## Fecal bile acids in human infants with cholestatic jaundice compared with infants with impaired hepatic function

Infants with cholestatic jaundice, defined by raised direct bilirubin, were compared with infants whose liver enzymes AST and ALT were raised but whose bilirubin was normal. Bile acids were measured in stool by targeted tandem mass spectrometry. The comparison separates the effect of obstructed or reduced bile flow from liver injury without cholestasis.

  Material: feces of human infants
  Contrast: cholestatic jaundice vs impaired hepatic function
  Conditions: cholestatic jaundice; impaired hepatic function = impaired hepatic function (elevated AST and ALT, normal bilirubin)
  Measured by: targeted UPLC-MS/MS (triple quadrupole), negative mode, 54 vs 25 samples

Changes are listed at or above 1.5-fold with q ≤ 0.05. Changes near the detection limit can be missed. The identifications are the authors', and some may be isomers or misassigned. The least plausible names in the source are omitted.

Of 36 compounds compared, none was higher and 24 lower in “cholestatic jaundice” than in “impaired hepatic function”.

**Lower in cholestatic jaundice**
metabolite,fold_change,same_direction_in,q
7-Dehydrocholic acid,140×,52/54,2e-18
Hyocholic acid,71×,52/54,2e-16
beta-Muricholic acid,68×,52/54,2e-16
Cholic acid,43×,52/54,3e-17
Allocholic acid,42×,53/54,2e-13
alpha-Muricholic acid,35×,50/54,7e-08
7-Ketolithocholic acid,35×,50/54,3e-11
3-Oxocholic acid,25×,51/54,3e-12
Deoxycholic acid,20×,39/51,9e-05
Norcholic acid,20×,53/54,2e-13
Glycocholic acid,12×,42/50,0.0003
Tauro-omega-muricholic acid,11×,42/46,2e-06
Lithocholic acid 3-sulfate,9.9×,47/54,2e-05
Chenodeoxycholic acid,9.6×,52/54,7e-10
Ursocholic acid,9.1×,46/53,3e-05
Taurolithocholic acid,8.9×,20/21,1e-05
omega-Muricholic acid,7.8×,39/45,0.0006
alpha-Hyodeoxycholic acid,7.1×,42/54,0.0006
Taurohyocholic acid,6.3×,41/54,0.004
Taurocholic acid,4.8×,42/54,0.01
Tauro-beta-muricholic acid,3.2×,29/39,0.03
Murocholic acid,2.5×,43/50,0.01
Taurohyodeoxycholic acid,2.2×,45/54,0.03
Taurolithocholic acid 3-sulfate,1.6×,36/43,0.01

All bile acids that differ significantly are lower in the cholestatic infants. The largest drops are in 7-dehydrocholic, hyocholic, beta-muricholic and cholic acids, and secondary and conjugated forms fall as well. This fits the idea that the difference reflects bile delivery to the gut rather than liver injury alone, since the comparison infants also have raised transaminases.